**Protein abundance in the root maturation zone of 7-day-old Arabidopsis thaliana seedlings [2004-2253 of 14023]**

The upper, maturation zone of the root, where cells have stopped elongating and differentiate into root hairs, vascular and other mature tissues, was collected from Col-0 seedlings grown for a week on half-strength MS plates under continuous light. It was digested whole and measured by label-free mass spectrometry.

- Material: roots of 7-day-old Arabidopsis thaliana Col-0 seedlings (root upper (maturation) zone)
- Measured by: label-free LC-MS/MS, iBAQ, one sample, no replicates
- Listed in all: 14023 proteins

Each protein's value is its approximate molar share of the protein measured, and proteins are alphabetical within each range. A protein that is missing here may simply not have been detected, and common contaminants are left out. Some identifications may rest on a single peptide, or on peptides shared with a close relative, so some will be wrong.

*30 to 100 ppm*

| gene name | accession | name |
| --- | --- | --- |
| 3BETAHSD/D1 | Q9FX01 | 3beta-hydroxysteroid-dehydrogenase/decarboxylase isoform 1 |
| AAP19-1 | Q8LEZ8 | AP-1 complex subunit sigma-1 |
| ABCG34 | Q7PC87 | ABC transporter G family member 34 |
| ACP1 | P11829 | Acyl carrier protein 1, chloroplastic |
| AGD8 | Q8H100 | Probable ADP-ribosylation factor GTPase-activating protein AGD8 |
| AHL3 | Q9SB31 | AT-hook motif nuclear-localized protein 3 |
| AIR12 | Q94BT2 | Auxin-induced in root cultures protein 12 |
| AKHSDH2 | O81852 | Bifunctional aspartokinase/homoserine dehydrogenase 2, chloroplastic |
| AKR2A | Q9SAR5 | Ankyrin repeat domain-containing protein 2A |
| AKR4C8 | O80944 | Aldo-keto reductase family 4 member C8 |
| AMT1-1 | P54144 | Ammonium transporter 1 member 1 |
| AP3BA | Q9M2T1 | AP3-complex subunit beta-A |
| At1g07360 | Q9LNV5 | Zinc finger CCCH domain-containing protein 4 |
| At1g11360 | AT1G11360 | UspA domain-containing protein |
| At1g13730 | AT1G13730 | At1g13730 |
| At1g14210 | AT1G14210 | Uncharacterized protein |
| At1g16870 | AT1G16870 | Small ribosomal subunit protein mS29 |
| AT1G20225 | AT1G20225 |  |
| At1g21670 | AT1G21670 | (thale cress) hypothetical protein |
| At1g22200 | AT1G22200 | Endoplasmic reticulum vesicle transporter protein |
| At1g29830 | AT1G29830 | Uncharacterized protein |
| At1g30630 | Q9SA78 | Coatomer subunit epsilon-1 |
| At1g30880 | AT1G30880 | Uncharacterized protein |
| At1g31730 | Q8L7A9 | AP-4 complex subunit epsilon |
| At1g33040 | Q8LGC6 | Nascent polypeptide-associated complex subunit alpha-like protein 5 |
| At1g50920 | Q9C6I8 | Nucleolar GTP-binding protein 1 |
| AT1G51850 | AT1G51850 |  |
| At1g52600 | AT1G52600 | Signal peptidase complex catalytic subunit SEC11 |
| At1g53760 | AT1G53760 | (thale cress) hypothetical protein |
| At1g60730 | Q9ASZ9 | Probable aldo-keto reductase 5 |
| At1g63290 | AT1G63290 | Ribulose-phosphate 3-epimerase |
| At1g64390 | Q42059 | Endoglucanase 6 |
| At1g65020 | AT1G65020 | At1g65020 |
| At1g66250 | Q9C7U5 | Glucan endo-1,3-beta-glucosidase 2 |
| At1g66800 | AT1G66800 | NAD(P)-binding Rossmann-fold superfamily protein |
| At1g68650 | Q9SX28 | GDT1-like protein 5 |
| At1g69510 | AT1G69510 | cAMP-regulated phosphoprotein 19-related protein |
| At1g78260 | AT1G78260 | RNA-binding (RRM/RBD/RNP motifs) family protein |
| At2g03640 | AT2G03640 | At2g03640 |
| At2g18510 | AT2G18510 | Splicing factor 3B subunit 4 |
| At2g19970 | AT2G19970 | At2g19970 |
| At2g20940 | AT2G20940 | DUF1279 domain-containing protein |
| At2g24420 | AT2G24420 | AT2G24420 protein |
| At2g25430 | Q8LF20 | Putative clathrin assembly protein At2g25430 |
| At2g26780 | AT2G26780 | ARM repeat superfamily protein |
| At2g31060 | AT2G31060 | Putative GTP-binding protein |
| At2g31410 | AT2G31410 | Coiled-coil domain-containing protein 86 |
| AT2G32090 | AT2G32090 |  |
| At2g33630 | AT2G33630 | 3-beta hydroxysteroid dehydrogenase/isomerase domain-containing protein |
| At2g34560 | AT2G34560 | (thale cress) hypothetical protein |
| At2g37500 | Q9ZUR7 | Arginine biosynthesis bifunctional protein ArgJ, chloroplastic |
| At2g38870 | AT2G38870 | Protease inhibitor |
| At2g39080 | AT2G39080 | Uncharacterized protein At2g39080 |
| At2g40730 | AT2G40730 | CTEXP |
| AT2G47960 | AT2G47960 |  |
| At3g02770 | Q9M8R9 | Putative 4-hydroxy-4-methyl-2-oxoglutarate aldolase 1 |
| At3g03980 | Q9SQR4 | NADPH-dependent aldehyde reductase-like protein, chloroplastic |
| At3g04010 | AT3G04010 | glucan endo-1,3-beta-D-glucosidase |
| At3g08860 | Q9SR86 | Alanine--glyoxylate aminotransferase 2 homolog 3, mitochondrial |
| AT3G11070 | AT3G11070 |  |
| At3g13060 | AT3G13060 | YTH domain-containing family protein |
| At3g15450 | AT3G15450 | Aluminum induced protein with YGL and LRDR motifs |
| At3g19010 | AT3G19010 | Fe2OG dioxygenase domain-containing protein |
| At3g19950 | Q8LPN7 | E3 ubiquitin-protein ligase RING1-like |
| At3g21140 | AT3G21140 | Pyridoxamine 5'-phosphate oxidase family protein |
| At3g22290 | AT3G22290 | Endoplasmic reticulum vesicle transporter protein |
| At3g25290 | Q9LSE7 | Cytochrome b561 and DOMON domain-containing protein At3g25290 |
| At3g29034 | AT3G29034 | Transmembrane protein |
| At3g45190 | AT3G45190 | SIT4 phosphatase-associated family protein |
| At3g47590 | AT3G47590 | Alpha/beta-Hydrolases superfamily protein |
| At3g51330 | AT3G51330 | Eukaryotic aspartyl protease family protein |
| At3g55430 | AT3G55430 | glucan endo-1,3-beta-D-glucosidase |
| At3g58660 | AT3G58660 | (thale cress) hypothetical protein |
| At3g59650 | AT3G59650 | Large ribosomal subunit protein mL43 |
| AT3G61540 | AT3G61540 |  |
| At4g11790 | AT4G11790 | Uncharacterized protein AT4g11790 |
| At4g17260 | AT4G17260 | L-lactate dehydrogenase |
| At4g21105 | AT4G21105 | Cytochrome-c oxidase/ electron carrier |
| At4g26220 | Q9C5D7 | Probable caffeoyl-CoA O-methyltransferase At4g26220 |
| At4g27585 | AT4G27585 | Band 7 domain-containing protein |
| AT4G29260 | AT4G29260 |  |
| At4g31810 | Q8RXN4 | Small ribosomal subunit protein mS47 |
| At4g32930 | AT4G32930 | Uncharacterized protein |
| At4g38040 | AT4G38040 | AT4G38040 protein |
| At5g02560 | Q9LZ46 | Probable histone H2A.4 |
| At5g07860 | AT5G07860 | HXXXD-type acyl-transferase family protein |
| At5g08160 | AT5G08160 | non-specific serine/threonine protein kinase |
| At5g11240 | AT5G11240 | Uncharacterized protein At5g11240 |
| At5g14540 | AT5G14540 | AT5G14540 protein |
| At5g15640 | AT5G15640 | Mitochondrial substrate carrier family protein |
| At5g15910 | AT5G15910 | NAD(P)-binding Rossmann-fold superfamily protein |
| AT5G16660 | AT5G16660 |  |
| At5g19485 | AT5G19485 | Translation initiation factor eIF2B subunit gamma |
| At5g20160 | AT5G20160 | H/ACA ribonucleoprotein complex subunit 2 |
| At5g20400 | AT5G20400 | (thale cress) hypothetical protein |
| At5g20660 | AT5G20660 | Zn-dependent exopeptidases superfamily protein |
| At5g22020 | AT5G22020 | At5g22020 |
| At5g23840 | AT5G23840 | MD-2-related lipid-recognition domain-containing protein |
| At5g24710 | AT5G24710 | Uncharacterized protein At5g24710 |
| At5g37475 | AT5G37475 | Eukaryotic translation initiation factor 3 subunit J |
| At5g37990 | Q9FKC8 | Probable S-adenosylmethionine-dependent methyltransferase At5g37990 |
| At5g40080 | AT5G40080 | Uncharacterized protein |
| At5g42220 | AT5G42220 | AT5g42220/K5J14_2 |
| At5g56260 | Q9FH13 | Putative 4-hydroxy-4-methyl-2-oxoglutarate aldolase 3 |
| At5g57625 | AT5G57625 | Pathogenesis-related protein 1 |
| At5g58490 | AT5G58490 | NAD-dependent epimerase/dehydratase domain-containing protein |
| AT5G64670 | AT5G64670 |  |
| At5g66720 | Q9LVQ8 | Probable protein phosphatase 2C 80 |
| At5g67630 | AT5G67630 | RuvB-like helicase |
| BGAL4 | Q9SCV8 | Beta-galactosidase 4 |
| BGLU16 | Q9M1D0 | Beta-glucosidase 16 |
| BOP1 | F4IH25 | Ribosome biogenesis protein BOP1 homolog |
| CAND7 | F4JY11 | Protein CANDIDATE G-PROTEIN COUPLED RECEPTOR 7 |
| CAS1 | P38605 | Cycloartenol synthase |
| CB5-A | Q9FDW8 | Cytochrome b5 isoform A |
| CCT6A | Q9M888 | T-complex protein 1 subunit zeta 1 |
| CKS2 | Q9SJJ5 | Cyclin-dependent kinases regulatory subunit 2 |
| CLC-A | P92941 | Chloride channel protein CLC-a |
| CLPC2 | Q9SXJ7 | Chaperone protein ClpC2, chloroplastic |
| CPK11 | Q39016 | Calcium-dependent protein kinase 11 |
| CPX1 | Q9LR75 | Coproporphyrinogen-III oxidase 1, chloroplastic |
| CRT3 | O04153 | Calreticulin-3 |
| CTL1 | Q9MA41 | Chitinase-like protein 1 |
| CXE18 | Q9LT10 | Probable carboxylesterase 18 |
| CYB | Q9FVU0 | Transmembrane emp24 domain-containing protein p24delta4 |
| CYP18-1 | Q9LPC7 | Peptidyl-prolyl cis-trans isomerase CYP18-1 |
| CYP705A5 | Q9FI39 | Cytochrome P450 705A5 |
| CYP71A12 | O49340 | Cytochrome P450 71A12 |
| DCD | F4HYF3 | Bifunctional D-cysteine desulfhydrase/1-aminocyclopropane-1-carboxylate deaminase, mitochondrial |
| DEGP7 | Q8RY22 | Protease Do-like 7 |
| DEK3 | Q9SUA1 | DEK domain-containing chromatin-associated protein 3 |
| DEK4 | F4K4Y5 | DEK domain-containing chromatin-associated protein 4 |
| DHS2 | Q00218 | Phospho-2-dehydro-3-deoxyheptonate aldolase 2, chloroplastic |
| DMP2 | Q9LVF1 | Protein DMP2 |
| DRP1E | Q9FNX5 | Phragmoplastin DRP1E |
| EIF2A | Q9FE78 | Eukaryotic translation initiation factor 2 subunit alpha |
| EIF4B2 | Q9SAD7 | Eukaryotic translation initiation factor 4B2 |
| EIF4B3 | Q9SZP8 | Eukaryotic translation initiation factor 4B3 |
| EMB1241 | AT5G17710 |  |
| EXPA9 | Q9LZ99 | Expansin-A9 |
| FPS1 | Q09152 | Farnesyl pyrophosphate synthase 1, mitochondrial |
| FTSH4 | O80983 | ATP-dependent zinc metalloprotease FTSH 4, mitochondrial |
| G6PD3 | Q8L743 | Glucose-6-phosphate 1-dehydrogenase 3, chloroplastic |
| GAMMA-ADR | Q84K16 | AP-1 complex subunit gamma-1 |
| GEM | Q8S8F8 | GLABRA2 expression modulator |
| GGH1 | Q9SYL6 | Gamma-glutamyl hydrolase 1 |
| GLO1 | Q9LRR9 | Glycolate oxidase 1 |
| GLU1 | Q9ZNZ7 | Ferredoxin-dependent glutamate synthase 1, chloroplastic/mitochondrial |
| GNAT8 | Q9ZV06 | GCN5-related N-acetyltransferase 8 |
| GPAT4 | Q9LMM0 | Glycerol-3-phosphate 2-O-acyltransferase 4 |
| GPP2 | Q8VZP1 | (DL)-glycerol-3-phosphatase 2 |
| GPX5 | Q9LYB4 | Probable glutathione peroxidase 5 |
| GRH1 | Q9ZR12 | GRR1-like protein 1 |
| GRXC1 | Q8L8T2 | Glutaredoxin-C1 |
| GSTF7 | Q9SRY5 | Glutathione S-transferase F7 |
| GULLO2 | Q6NQ66 | L-gulonolactone oxidase 2 |
| HEL | P43082 | Hevein-like preproprotein |
| HEMC | Q43316 | Porphobilinogen deaminase, chloroplastic |
| HISN1B | Q8GSJ1 | ATP phosphoribosyltransferase 2, chloroplastic |
| HLP | Q93Z17 | Large ribosomal subunit protein uL14mz |
| HMGB4 | Q42344 | High mobility group B protein 4 |
| HON4 | AT3G18035 |  |
| HP30-1 | Q9SCK3 | Chloroplastic import inner membrane translocase subunit HP30-1 |
| HSP70-7 | Q9LTX9 | Heat shock 70 kDa protein 7, chloroplastic |
| HSP90-3 | P51818 | Heat shock protein 90-3 |
| IPK2b | Q9FLT2 | Inositol polyphosphate multikinase beta |
| IPP1 | Q38929 | Isopentenyl-diphosphate Delta-isomerase I, chloroplastic |
| JAL10 | Q8GWI7 | Jacalin-related lectin 10 |
| JAL36 | Q9LIF8 | Jacalin-related lectin 36 |
| KAI2 | Q9SZU7 | Probable esterase KAI2 |
| KING1 | Q8LBB2 | SNF1-related protein kinase regulatory subunit gamma-1 |
| LEC | Q9LJR2 | Lectin-like protein LEC |
| LPAT2 | Q8LG50 | 1-acyl-sn-glycerol-3-phosphate acyltransferase 2 |
| LRX5 | Q9SN46 | Leucine-rich repeat extensin-like protein 5 |
| LSM6B | O22823 | Sm-like protein LSM36B |
| LYM2 | O23006 | LysM domain-containing GPI-anchored protein 2 |
| MAF5 | Q683D7 | Protein MADS AFFECTING FLOWERING 5 |
| MDAR4 | Q9LK94 | Monodehydroascorbate reductase 4, peroxisomal |
| MOCS2 | O22827 | Molybdopterin synthase catalytic subunit |
| MPK4 | Q39024 | Mitogen-activated protein kinase 4 |
| MPK6 | Q39026 | Mitogen-activated protein kinase 6 |
| MPP10 | Q9FJY5 | M phase phosphoprotein 10 |
| MSI2 | O22468 | WD-40 repeat-containing protein MSI2 |
| MSR2 | Q0WPA5 | Protein MANNAN SYNTHESIS-RELATED 2 |
| MSRA3 | Q9LY14 | Peptide methionine sulfoxide reductase A3 |
| MSRB9 | Q84JT6 | Peptide methionine sulfoxide reductase B9 |
| NAS2 | Q9FKT9 | Nicotianamine synthase 2 |
| NHL3 | Q9FNH6 | NDR1/HIN1-like protein 3 |
| NIA2 | P11035 | Nitrate reductase [NADH] 2 |
| NIC1 | Q8S8F9 | Nicotinamidase 1 |
| NRP2 | Q8LC68 | NAP1-related protein 2 |
| NUDT1 | Q9CA40 | Nudix hydrolase 1 |
| NUP50A | Q9C829 | Nuclear pore complex protein NUP50A |
| NUP62 | Q8L7F7 | Nuclear pore complex protein NUP62 |
| NUP98A | Q8RY25 | Nuclear pore complex protein NUP98A |
| OPR3 | Q9FUP0 | 12-oxophytodienoate reductase 3 |
| PAE2 | Q42134 | Proteasome subunit alpha type-5-B |
| PAL4 | Q9SS45 | Phenylalanine ammonia-lyase 4 |
| PAP10 | Q9SIV9 | Purple acid phosphatase 10 |
| PAP12 | Q38924 | Fe(3+)-Zn(2+) purple acid phosphatase 12 |
| PCMP-H21 | Q9LNU6 | Pentatricopeptide repeat-containing protein At1g20230 |
| PDIL5-4 | Q9T042 | Protein disulfide-isomerase 5-4 |
| PDR2 | Q9LT02 | Probable manganese-transporting ATPase PDR2 |
| PEX7 | Q9XF57 | Peroxisome biogenesis protein 7 |
| PFK1 | Q9M0F9 | ATP-dependent 6-phosphofructokinase 1 |
| PH1 | Q9ST43 | Pleckstrin homology domain-containing protein 1 |
| PHOS32 | Q8VYN9 | Universal stress protein PHOS32 |
| PNM1 | Q9FME4 | Small ribosomal subunit protein mL104 (rPPR9) |
| PNSB3 | Q9LU21 | Photosynthetic NDH subunit of subcomplex B 3, chloroplastic |
| PP16-2 | Q9C8S6 | 16 kDa phloem protein 2 |
| PPC4-2 | O81716 | Probable protein phosphatase 2C 21 |
| PRA1B4 | O80915 | PRA1 family protein B4 |
| PRP3 | Q9LZJ7 | Proline-rich protein 3 |
| PRP31 | Q8RXN6 | U4/U6 small nuclear ribonucleoprotein Prp31 homolog |
| PRS5 | O64888 | Ribose-phosphate pyrophosphokinase 5, chloroplastic |
| PTI12 | O49339 | PTI1-like tyrosine-protein kinase 2 |
| PUX5 | Q7Y175 | Plant UBX domain-containing protein 5 |
| PVA12 | Q9SHC8 | Vesicle-associated protein 1-2 |
| PVA13 | Q84WW5 | Vesicle-associated protein 1-3 |
| RABB1B | Q38922 | Ras-related protein RABB1b |
| RBP47B' | Q8VXZ9 | Polyadenylate-binding protein RBP47B' |
| RER3 | Q9C9Z2 | Protein RETICULATA-RELATED 3, chloroplastic |
| RGGA | O23523 | RGG repeats nuclear RNA binding protein A |
| RPA2A | Q9ZQ19 | Replication protein A 32 kDa subunit A |
| RPL3B | Q9LRN8 | Large ribosomal subunit protein uL3m |
| RPS7 | P92557 | Small ribosomal subunit protein uS7m |
| RRP41 | Q9SP08 | Exosome complex component RRP41 homolog |
| RS2Z33 | Q8VYA5 | Serine/arginine-rich splicing factor RS2Z33 |
| SAL3 | Q8GY63 | Probable 3'(2'),5'-bisphosphate nucleotidase 3 |
| SC35 | Q9FMG4 | Serine/arginine-rich splicing factor SC35 |
| SCPL34 | Q0WPR4 | Serine carboxypeptidase-like 34 |
| SCPL45 | Q93Y09 | Serine carboxypeptidase-like 45 |
| SEOA | Q93XX2 | Protein SIEVE ELEMENT OCCLUSION A |
| SLY1 | Q9SL48 | SEC1 family transport protein SLY1 |
| SSRP1 | Q05153 | FACT complex subunit SSRP1 |
| TET8 | Q8S8Q6 | Tetraspanin-8 |
| TFCB | Q67Z52 | Tubulin-folding cofactor B |
| TMN8 | F4KIB2 | Transmembrane 9 superfamily member 8 |
| TRI | Q9ZW16 | Tropinone reductase homolog At2g29330 |
| TUBG1 | P38557 | Tubulin gamma-1 chain |
| UBA2 | P92974 | Ubiquitin-activating enzyme E1 2 |
| UBA2A | Q9LES2 | UBP1-associated protein 2A |
| UBC28 | Q94F47 | Ubiquitin-conjugating enzyme E2 28 |
| UBC3 | P42746 | Ubiquitin-conjugating enzyme E2 3 |
| UGT73B2 | Q94C57 | UDP-glucosyl transferase 73B2 |
| VAMP713 | Q9LFP1 | Vesicle-associated membrane protein 713 |
| VSR1 | P93026 | Vacuolar-sorting receptor 1 |
| VTC4 | Q9M8S8 | Inositol-phosphate phosphatase |
| WDL5 | Q94C48 | Protein WVD2-like 5 |
| XBCP3 | AT1G09850 |  |